**PG 18:2_18:3**

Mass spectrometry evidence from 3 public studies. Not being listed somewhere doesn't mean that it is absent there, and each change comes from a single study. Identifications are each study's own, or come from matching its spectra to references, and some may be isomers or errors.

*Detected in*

- root (Brassica rapa) | 1 study
- seed (Camellia weiningensis) | 1 study
- cultured cells (Candida albicans) | 1 study